## Metabolites identified in chicken cecal contents by negative-mode LC-MS

Cecal contents were collected from young broiler-type and indigenous chickens of three breeds (Wenchang, White-ear Yellow and Recessive White). Some birds had been orally infected with Eimeria tenella, the protozoan parasite that causes cecal coccidiosis, and the others received a mock dose of buffer. Samples were taken two, four and seven days after inoculation. The chicken cecum is the main site of microbial fermentation in the bird's gut, so its contents mix undigested feed, host secretions and products of the resident microbiota.

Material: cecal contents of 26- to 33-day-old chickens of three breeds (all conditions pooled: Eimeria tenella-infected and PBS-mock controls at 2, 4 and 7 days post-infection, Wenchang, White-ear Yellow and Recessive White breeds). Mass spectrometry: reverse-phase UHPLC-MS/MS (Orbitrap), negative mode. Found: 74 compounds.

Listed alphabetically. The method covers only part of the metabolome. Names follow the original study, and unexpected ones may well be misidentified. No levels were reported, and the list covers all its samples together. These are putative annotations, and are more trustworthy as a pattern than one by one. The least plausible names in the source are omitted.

1-Methylhistidine
2-Oxobutanoic acid
3-Hydroxybutyric acid
3-Hydroxyphenylacetic acid
3-Methyl-2-oxovaleric acid
4-Acetamidobutanoic acid
4-Hydroxycinnamic acid
4-Pyridoxic acid
9,10-DiHOME
9,12,13-TriHOME
Adrenic acid
Allantoin
Anserine
Azelaic acid
Behenic acid
Chenodeoxycholic acid
Citramalic acid
Citric acid
Citrulline
CMP
Creatine
Deoxyguanosine
Deoxyinosine
Dihydrocaffeic acid
FA 24:1
Ferulic acid
Fucose
Gluconic acid
Glucose 6-phosphate
Glucuronic acid
Glutamic acid
Glutamine
Gly-Leu
Glyceric acid
Glycerol 2-phosphate
Hexadecanedioic acid
Hippuric acid
Hydroxyphenyllactic acid
Hypoxanthine
Indole-3-carboxylic acid
Isoleucine
Maltotriose
Mannitol
Mannose
Methionine
N-Acetylglutamic acid
N-Acetylglutamine
N-Acetylleucine
N-Acetylneuraminic acid
N6-Acetyllysine
Nicotinic acid
Ornithine
Palmitic acid
Pantoic acid
Pantothenic acid
Phenyllactic acid
Pimelic acid
Protocatechuic acid
Quinic acid
Sebacic acid
Serine
Succinic acid
Threonic acid
Tryptophan
Tyrosine
Uracil
Uric acid
Uridine
Urocanic acid
Xanthine
Xanthosine
Xanthurenic acid
Xylitol
Xylose

The list combines molecules from all three sources in the cecum. Plant phenolics from the feed (ferulic, quinic and 4-hydroxycinnamic acids) sit alongside microbial aromatic-acid metabolites such as phenyllactic, hydroxyphenyllactic, 3-hydroxyphenylacetic and dihydrocaffeic acid. Purine breakdown products (hypoxanthine, xanthine, uric acid) and the primary bile acid chenodeoxycholic acid are also present; these likely reflect host excretion and intestinal secretions. Allantoin probably comes from bacterial breakdown of uric acid, since birds lack urate oxidase.